# Metabolites in human U-373 MG glioblastoma cells (reversed-phase LC-MS/MS, positive mode)

The human glioblastoma line U-373 MG was grown as an adherent monolayer in serum-containing DMEM. Its cell pellets were extracted with methanol/ethanol/water and analysed by reversed-phase LC-MS/MS in positive ion mode. The study uses this line as a mesenchymal glioblastoma model.

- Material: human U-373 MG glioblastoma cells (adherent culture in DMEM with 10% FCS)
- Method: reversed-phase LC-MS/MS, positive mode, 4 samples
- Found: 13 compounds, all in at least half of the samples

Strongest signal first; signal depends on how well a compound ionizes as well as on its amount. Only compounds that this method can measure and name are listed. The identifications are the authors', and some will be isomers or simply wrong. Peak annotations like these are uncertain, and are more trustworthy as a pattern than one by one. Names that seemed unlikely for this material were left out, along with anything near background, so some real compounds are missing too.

1. Leucine
2. Phenylalanine
3. Tyrosine
4. Creatine
5. Stearic acid
6. 5'-Methylthioadenosine
7. Pantothenic acid
8. 3-Phosphoglyceric acid
9. UDP
10. Glutathione
11. ADP
12. GMP
13. Adenosine 2',3'-cyclic phosphate

Leucine and phenylalanine lead the list, followed by tyrosine, creatine and stearic acid. The commonly distributed U-373 MG stock has been shown to derive from the U251 line.